Metabolites annotated in mouse serum by negative-mode HILIC mass spectrometry

Serum from adult female mice was analysed by hydrophilic interaction liquid chromatography with tandem mass spectrometry in negative ion mode. The mice were either wild type or lacked Mblac1, a gene encoding an orphan metallo beta-lactamase that binds the antibiotic ceftriaxone and whose worm counterpart, swip-10, limits neuronal excitability. Both genotypes are combined here, so the page lists compounds annotated in mouse serum without quantities.

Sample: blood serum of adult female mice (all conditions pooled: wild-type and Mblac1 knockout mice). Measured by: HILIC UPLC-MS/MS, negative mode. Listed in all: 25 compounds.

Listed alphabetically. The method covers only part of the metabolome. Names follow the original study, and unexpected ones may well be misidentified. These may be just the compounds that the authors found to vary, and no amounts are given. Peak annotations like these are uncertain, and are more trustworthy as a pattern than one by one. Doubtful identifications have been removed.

* 12,13-DiHOME
* Ascorbic acid
* Aspartic acid
* cis-Aconitic acid
* Cysteine-glutathione disulfide
* Deoxycholic acid
* Deoxyuridine
* Desaminotyrosine
* Gluconic acid
* Indolelactic acid
* Indoxyl sulfate
* Isethionic acid
* Isoleucine
* Linoleic acid
* LPE 16:0
* N-Acetylalanine
* Orotic acid
* p-Cresol glucuronide
* Palmitoleic acid
* Phenylacetylglycine
* Pseudouridine
* Sulfate
* Taurochenodeoxycholic acid
* Taurohyocholic acid
* Uric acid

Several of the names are compounds that gut bacteria produce or help produce, including indoxyl sulfate, p-cresol glucuronide, phenylacetylglycine, desaminotyrosine and indolelactic acid. Taurine-conjugated bile acids such as taurohyocholic acid, typical of rodents, also appear alongside deoxycholic acid. The annotations are tentative or putative, based on accurate mass, isotope pattern and, where possible, fragmentation or standards.